Title: PI 40:4

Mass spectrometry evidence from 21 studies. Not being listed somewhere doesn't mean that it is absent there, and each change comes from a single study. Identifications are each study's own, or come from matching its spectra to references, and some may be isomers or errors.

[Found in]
  blood plasma (Homo sapiens); 2 studies
  heart (Mus musculus); 2 studies
  liver (Mus musculus); 2 studies
  lung (Canis lupus familiaris); 1 study
  lung (Canis lupus familiaris with Toxocara canis); 1 study
  foreskin fibroblasts (Homo sapiens); 1 study
  iPSC-derived brain organoids (Homo sapiens); 1 study
  heart left ventricle (Homo sapiens); 1 study
  neuroblastoma PDX-derived organoid cells (Homo sapiens); 1 study
  esophageal squamous cell carcinoma cells (Homo sapiens); 1 study
  C2C12 cells (Mus musculus); 1 study
  hepatocytes (Mus musculus); 1 study
  inner ear (Mus musculus); 1 study
  cerebral cortex (Mus musculus); 1 study
  alveolar macrophages (Mus musculus); 1 study
  ovary (Mytilus edulis); 1 study
  testis (Mytilus edulis); 1 study
  oocytes (Sus scrofa); 1 study

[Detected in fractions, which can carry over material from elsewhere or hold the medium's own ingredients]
  liver, microsomes (Gadus morhua); 1 study

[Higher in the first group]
  brown adipocyte-like differentiation (96 h) vs undifferentiated, wild type — mouse C2C12 cells — 2-fold (n=3)

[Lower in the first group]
  FACS sorting vs directly pelleted — thioglycollate-elicited peritoneal macrophages of 12-week-old C57BL/6 mice — 8.9-fold (n=5)
  antibody staining plus FACS sorting vs directly pelleted — thioglycollate-elicited peritoneal macrophages of 12-week-old C57BL/6 mice — 8.6-fold (n=5)

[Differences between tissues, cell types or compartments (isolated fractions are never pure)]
  ovary vs testis — Mytilus edulis — 1.6-fold higher (n=43)